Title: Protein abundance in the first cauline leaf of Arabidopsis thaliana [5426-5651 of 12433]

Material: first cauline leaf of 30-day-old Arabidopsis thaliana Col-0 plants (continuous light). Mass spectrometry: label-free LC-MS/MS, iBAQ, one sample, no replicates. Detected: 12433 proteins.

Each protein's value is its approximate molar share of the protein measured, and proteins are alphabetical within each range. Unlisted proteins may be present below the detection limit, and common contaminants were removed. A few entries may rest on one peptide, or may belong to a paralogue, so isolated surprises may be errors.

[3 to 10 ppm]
- 5FCL – 5-formyltetrahydrofolate cyclo-ligase, mitochondrial [Q8L539]
- AAF – Senescence-associated protein AAF, chloroplastic [Q9C8Y4]
- AAO3 – Abscisic-aldehyde oxidase [Q7G9P4]
- AAP3 – Amino acid permease 3 [Q39134]
- ABCB20 – ABC transporter B family member 20 [Q9M3B9]
- ABCI11 – ABC transporter I family member 11, chloroplastic [Q8LEF6]
- ABCI20 – ABC transporter I family member 20 [Q9LZ98]
- AGO2 – Protein argonaute 2 [Q9SHF3]
- AIR9 – 187-kDa microtubule-associated protein AIR9 [F4IIU4]
- ALA3 – Phospholipid-transporting ATPase 3 [Q9XIE6]
- ANN4 – Annexin D4 [Q9ZVJ6]
- APRF1 – Protein ANTHESIS POMOTING FACTOR 1 [Q9LYK6]
- ARD2 – Acireductone dioxygenase 2 [Q8GXE2]
- ARO4 [AT3G26600]
- ARP9 – Actin-related protein 9 [Q9LSW2]
- ASP4 – Aspartate aminotransferase, cytoplasmic isozyme 2 [P46646]
- At1g01730 – T1N6.14 protein [AT1G01730]
- At1g02270 – Uncharacterized calcium-binding protein At1g02270 [O81916]
- At1g07470 – Uncharacterized protein [AT1G07470]
- At1g07650 – Probable LRR receptor-like serine/threonine-protein kinase At1g07650 [C0LGE0]
- At1g14910 – Putative clathrin assembly protein At1g14910 [P94017]
- At1g15370 – Coatomer subunit zeta [AT1G15370]
- At1g21010 – (thale cress) hypothetical protein [AT1G21010]
- At1g22750 – Transmembrane protein [AT1G22750]
- At1g22800 – Putative methyltransferase At1g22800, mitochondrial [O80543]
- At1g22960 – Pentatricopeptide repeat-containing protein At1g22960, mitochondrial [P0C7Q9]
- At1g23460 – endo-polygalacturonase [AT1G23460]
- At1g26761 – Arabinanase/levansucrase/invertase [AT1G26761]
- At1g27200 – Glycosyltransferase family 92 protein At1g27200 [Q94K98]
- AT1G33330
- At1g36050 – Uncharacterized protein At1g36050 [AT1G36050]
- At1g47640 – BOS complex subunit TMEM147 [AT1G47640]
- At1g50570 – At1g50570 [AT1G50570]
- At1g52770 – At1g52770 [AT1G52770]
- At1g55890 – Small ribosomal subunit protein mS78 (rPPR3a) [Q9LG23]
- At1g56660 – Uncharacterized protein [AT1G56660]
- At1g65295 – Ubiquitin carboxyl-terminal hydrolase [AT1G65295]
- At1g66100 – Probable thionin-2.4 [Q9C8D6]
- At1g71170 – Probable 3-hydroxyisobutyrate dehydrogenase-like 2, mitochondrial [Q9C991]
- At1g73620 – Pathogenesis-related thaumatin superfamily protein [AT1G73620]
- At1g78260 – RNA-binding (RRM/RBD/RNP motifs) family protein [AT1G78260]
- At2g04900 – Transmembrane protein 256 homolog [AT2G04900]
- At2g14835 – Expressed protein [AT2G14835]
- At2g15240 – At2g15240/F15A23.2 [AT2G15240]
- At2g18330 – AAA-type ATPase family protein [AT2G18330]
- At2g19870 – rRNA methyltransferase 1, mitochondrial [AT2G19870]
- At2g20060 – Large ribosomal subunit protein uL4m [AT2G20060]
- At2g21190 – ER lumen protein retaining receptor family protein [AT2G21190]
- At2g29590 – Acyl-coenzyme A thioesterase 13 [AT2G29590]
- At2g32600 – At2g32600/T26B15.16 [AT2G32600]
- At2g41900 – Zinc finger CCCH domain-containing protein 30 [P93755]
- At2g42310 – Uncharacterized protein [AT2G42310]
- At2g42320 – Uncharacterized protein At2g42320 [AT2G42320]
- At2g43540 – At2g43540 [AT2G43540]
- At2g44360 – Ecotropic viral integration site protein [AT2G44360]
- At2g46140 – Desiccation-related protein At2g46140 [O82355]
- At3g04500 – (thale cress) hypothetical protein [AT3G04500]
- At3g06330 – RING/U-box superfamily protein [AT3G06330]
- AT3G06670
- At3g15180 – ARM repeat superfamily protein [AT3G15180]
- At3g15610 – Serine-threonine kinase receptor-associated protein [AT3G15610]
- At3g17640 – Leucine-rich repeat-containing N-terminal plant-type domain-containing protein [AT3G17640]
- At3g19810 – Large ribosomal RNA subunit accumulation protein YCED homolog 1, chloroplastic [Q9LT27]
- At3g22980 – Elongation factor-like 1 [AT3G22980]
- At3g24315 – Sec20 C-terminal domain-containing protein [AT3G24315]
- At3g26700 – non-specific serine/threonine protein kinase [AT3G26700]
- At3g42630 – Pentatricopeptide repeat-containing protein At3g42630 [Q9M2A1]
- At3g48380 – Probable Ufm1-specific protease [Q9STL8]
- At3g49601 – Pre-mRNA-splicing factor [AT3G49601]
- At3g55020 – Ypt/Rab-GAP domain of gyp1p superfamily protein [AT3G55020]
- At3g60960 – Pentatricopeptide repeat-containing protein At3g60960, mitochondrial [Q9LEX6]
- At4g01410 – At4g01410 [AT4G01410]
- At4g12900 – Gamma interferon responsive lysosomal thiol (GILT) reductase family protein [AT4G12900]
- At4g24100 – Protein kinase domain-containing protein [AT4G24100]
- At4g24130 – (thale cress) hypothetical protein [AT4G24130]
- At4g26370 – Antitermination NusB domain-containing protein [AT4G26370]
- At4g26480 – KH domain-containing protein At4g26480 [Q0WLR1]
- At4g27680 – 26S proteasome regulatory particle chain RPT6-like protein [AT4G27680]
- At4g31860 – Probable protein phosphatase 2C 60 [Q9SZ53]
- At4g38260 – (thale cress) hypothetical protein [AT4G38260]
- At5g06110 – Cell division related protein-like [AT5G06110]
- At5g06480 – At5g06480 [AT5G06480]
- At5g10020 – Probable inactive receptor kinase At5g10020 [Q0WR59]
- AT5G10700
- At5g11500 – NFACT RNA-binding domain-containing protein [AT5G11500]
- At5g11730 – At5g11730 [AT5G11730]
- At5g15270 – RNA-binding KH domain-containing protein [AT5G15270]
- At5g15680 – (thale cress) hypothetical protein [AT5G15680]
- At5g17060 – ADP-ribosylation factor [AT5G17060]
- At5g18210 – (thale cress) hypothetical protein [AT5G18210]
- At5g18500 – Probable receptor-like protein kinase At5g18500 [Q8LEB6]
- At5g22050 – (thale cress) hypothetical protein [AT5G22050]
- At5g23830 – MD-2-related lipid-recognition domain-containing protein [AT5G23830]
- At5g25040 – Probable folate-biopterin transporter 5 [F4KIL8]
- At5g25270 – Ubiquitin-like superfamily protein [AT5G25270]
- At5g40670 – Cystinosin homolog [P57758]
- AT5G42000
- At5g43440 – 1-aminocyclopropane-1-carboxylate oxidase homolog 9 [Q9LSW7]
- At5g45020 – AT5g45020/K21C13_21 [AT5G45020]
- At5g46230 – Uncharacterized protein At5g46230 [AT5G46230]
- At5g47570 – NADH dehydrogenase [ubiquinone] 1 beta subcomplex subunit 8, mitochondrial [Q9FGK0]
- At5g53650 – Transmembrane protein [AT5G53650]
- At5g56140 – KH domain-containing protein At5g56140 [Q9FKT4]
- At5g56530 – Neprosin PEP catalytic domain-containing protein [AT5G56530]
- AT5G64010
- ATG7 – Ubiquitin-like modifier-activating enzyme atg7 [Q94CD5]
- B'DELTA – Serine/threonine protein phosphatase 2A 55 kDa regulatory subunit B' delta isoform [Q9ZQY6]
- BGAL3 – Beta-galactosidase 3 [Q9SCV9]
- BGLU10 – Beta-glucosidase 10 [Q93ZI4]
- BRI1 – Protein BRASSINOSTEROID INSENSITIVE 1 [O22476]
- BRR2C – DExH-box ATP-dependent RNA helicase DExH14 [Q9FNQ1]
- CBSDUFCH1 – Putative DUF21 domain-containing protein At3g13070, chloroplastic [Q9LK65]
- CEN – Protein CENTRORADIALIS-like [Q9ZNV5]
- CFM3A – CRM-domain containing factor CFM3A, chloroplastic/mitochondrial [F4J2U9]
- CLT2 – Protein CLT2, chloroplastic [A1L4X0]
- CM2 – Chorismate mutase 2 [Q9S7H4]
- CML21 – Probable calcium-binding protein CML21 [Q52K82]
- COG1 – Conserved oligomeric Golgi complex subunit 1 [Q9FFF3]
- COX11 – Cytochrome c oxidase assembly protein COX11, mitochondrial [Q8GWR0]
- CRPK1 – Cold-responsive protein kinase 1 [Q93YN1]
- CSN6B – COP9 signalosome complex subunit 6b [Q8W1P0]
- CSU1 – E3 ubiquitin-protein ligase CSU1 [Q9SY88]
- CTN – Splicing factor Cactin [F4I2J8]
- CYP57 – Peptidyl-prolyl cis-trans isomerase CYP57 [Q6Q152]
- CYP71B3 – Cytochrome P450 71B3 [O65785]
- D6PKL1 – Serine/threonine-protein kinase D6PKL1 [Q9SUA3]
- DEK1 – DEK domain-containing chromatin-associated protein 1 [Q9SMM8]
- DIR14 – Dirigent protein 14 [Q9T019]
- DIR19 – Dirigent protein 19 [Q9C523]
- DJC76 – Chaperone protein dnaJ C76, chloroplastic [Q9FMX6]
- DUF1 – DUF724 domain-containing protein 1 [Q9ZVT1]
- EBS – Chromatin remodeling protein EBS [F4JL28]
- ECT1 – YTH domain-containing protein ECT1 [Q3MK94]
- EHD2 – EH domain-containing protein 2 [B3LF48]
- EIF4B1 – Eukaryotic translation initiation factor 4B1 [Q9LIN5]
- ELM1 – Mitochondrial fission protein ELM1 [Q93YN4]
- ESP1 [AT1G73840]
- FH – Frataxin, mitochondrial [Q9ZR07]
- FIM1 – Fimbrin-1 [Q7G188]
- FIM5 – Fimbrin-5 [Q9FKI0]
- FIS1B – Mitochondrial fission 1 protein B [Q94CK3]
- FLA10 – Fasciclin-like arabinogalactan protein 10 [Q9LZX4]
- FTSH10 – ATP-dependent zinc metalloprotease FTSH 10, mitochondrial [Q8VZI8]
- FUT4 – Probable fucosyltransferase 4 [Q9SJP2]
- GH3.15 – Indole-3-acetic acid-amido synthetase GH3.15 [Q8GZ29]
- GPAT8 – Probable glycerol-3-phosphate acyltransferase 8 [Q5XF03]
- GULLO3 – L-gulonolactone oxidase 3 [Q9LYD8]
- HIPP25 – Heavy metal-associated isoprenylated plant protein 25 [O49613]
- HMGB4 – High mobility group B protein 4 [Q42344]
- HSL1 – Receptor-like protein kinase HSL1 [Q9SGP2]
- IAN8 – Immune-associated nucleotide-binding protein 8 [P54120]
- KCS9 – 3-ketoacyl-CoA synthase 9 [Q9SIX1]
- KEG – E3 ubiquitin-protein ligase KEG [Q9FY48]
- LCB2a – Long chain base biosynthesis protein 2a [Q9LSZ9]
- LCMT1 – Leucine carboxyl methyltransferase 1 homolog [Q8VY08]
- LPEAT1 – Lysophospholipid acyltransferase LPEAT1 [Q8L7R3]
- LTPG23 – Non-specific lipid transfer protein GPI-anchored 23 [Q2PE60]
- MCD1 – Protein MULTIPLE CHLOROPLAST DIVISION SITE 1 [Q8GWA7]
- MKK4 – Mitogen-activated protein kinase kinase 4 [O80397]
- MLO1 – MLO-like protein 1 [O49621]
- MPK16 – Mitogen-activated protein kinase 16 [Q8W4J2]
- NUP43 – Nuclear pore complex protein NUP43 [Q24JJ9]
- NUP50B – Nuclear pore complex protein NUP50B [Q9LW88]
- PAI2 – N-(5'-phosphoribosyl)anthranilate isomerase 2, chloroplastic [Q42527]
- PAO2 – Polyamine oxidase 2 [Q9SKX5]
- PAP5 – Probable plastid-lipid-associated protein 5, chloroplastic [Q6DBN2]
- PDL2 – Pterin-4-alpha-carbinolamine dehydratase 2, mitochondrial [Q6QJ72]
- PER67 – Peroxidase 67 [Q9LVL2]
- PFD1 – Prefoldin subunit 1 [Q94AF7]
- PI4KA1 – Phosphatidylinositol 4-kinase alpha 1 [Q9SXA1]
- PIRL6 – Plant intracellular Ras-group-related LRR protein 6 [O64566]
- PME1 – Pectinesterase 1 [Q43867]
- PPRD2 – Polyprenal reductase 2 [Q9SI62]
- PRA1E – PRA1 family protein E [Q9FRR1]
- PSB27-2 – Photosystem II D1 precursor processing protein PSB27-H2, chloroplastic [Q9ZVZ9]
- PUB13 – U-box domain-containing protein 13 [Q9SNC6]
- PUB42 – Putative U-box domain-containing protein 42 [Q9CAA7]
- PUX3 – Plant UBX domain-containing protein 3 [Q9SUG6]
- PVA43 – Vesicle-associated protein 4-3 [Q8LPQ7]
- RABG3D – Ras-related protein RABG3d [Q9C820]
- RAD23B – Ubiquitin receptor RAD23b [Q84L33]
- RANBPM – Ran-binding protein M homolog [F4HYD7]
- RBM25 – RNA-binding motif protein 25 [Q8VY15]
- RFK1 – Probable LRR receptor-like serine/threonine-protein kinase At1g29720 [Q9ASQ6]
- RPP8L4 – Probable disease resistance RPP8-like protein 4 [Q9FJK8]
- RPS10 – Small ribosomal subunit protein uS10m [P42797]
- RUS2 – Protein root UVB sensitive 2, chloroplastic [Q9SJX7]
- SAG101 – Senescence-associated carboxylesterase 101 [Q4F883]
- SBE3 – 1,4-alpha-glucan-branching enzyme 3, chloroplastic/amyloplastic [D2WL32]
- SBT1.5 – Subtilisin-like protease SBT1.5 [Q9LUM3]
- SBT2.2 – Subtilisin-like protease SBT2.2 [Q9SUN6]
- SBT5.6 – Subtilisin-like protease SBT5.6 [Q9FK76]
- SCL28 – Serine/arginine-rich SC35-like splicing factor SCL28 [Q1PDV2]
- SEC61G3 – Protein transport protein Sec61 subunit gamma-3 [Q9SMP2]
- SEU – Transcriptional corepressor SEUSS [Q8W234]
- SMU2 – Suppressor of mec-8 and unc-52 protein homolog 2 [O48713]
- SPHK1 – Sphingosine kinase 1 [Q8L7L1]
- SPL3 – Squamosa promoter-binding-like protein 3 [P93015]
- SQE3 – Squalene epoxidase 3 [Q8VYH2]
- SSL6 – Protein STRICTOSIDINE SYNTHASE-LIKE 6 [Q9SD05]
- STL2 – Probable glycosyltransferase STELLO2 [Q9SCN0]
- SURF1 – Surfeit locus protein 1 [Q9SE51]
- SYN4 – Sister chromatid cohesion 1 protein 4 [Q8W1Y0]
- SYP52 – Syntaxin-52 [Q94KK7]
- SYTF [AT3G18370]
- TBR – Protein trichome birefringence [Q9FG35]
- TFIIB1 – Transcription initiation factor IIB-1 [P48512]
- TFIIS – Transcription elongation factor TFIIS [Q9ZVH8]
- THE1 – Receptor-like protein kinase THESEUS 1 [Q9LK35]
- THO6 – THO complex subunit 6 [Q8L4M1]
- TKPR2 – Tetraketide alpha-pyrone reductase 2 [Q9CA28]
- UBC16 – Probable ubiquitin-conjugating enzyme E2 16 [Q9FWT2]
- UBP24 – Ubiquitin carboxyl-terminal hydrolase 24 [Q9FPS3]
- UGT71B2 – UDP-glycosyltransferase 71B2 [Q9LSY8]
- UGT89B1 – Flavonol 3-O-glucosyltransferase UGT89B1 [Q9C9B0]
- UPF2 – Regulator of nonsense transcripts UPF2 [F4IUX6]
- WAKL8 – Wall-associated receptor kinase-like 8 [Q9SA25]
- WIN2 – Probable protein phosphatase 2C 59 [Q8RXV3]
- WIT2 – WPP domain-interacting tail-anchored protein 2 [A8MQR0]
- XCT – Protein XAP5 CIRCADIAN TIMEKEEPER [Q8H110]
- XGD1 – Xylogalacturonan beta-1,3-xylosyltransferase [Q94AA9]
- XRN3 – 5'-3' exoribonuclease 3 [Q9FQ03]
- XRN4 – 5'-3' exoribonuclease 4 [Q9FQ04]
- XTH5 – Probable xyloglucan endotransglucosylase/hydrolase protein 5 [Q9XIW1]
- XXT1 – Xyloglucan 6-xylosyltransferase 1 [Q9LZJ3]
- ZIP11 – Zinc transporter 11 [Q94EG9]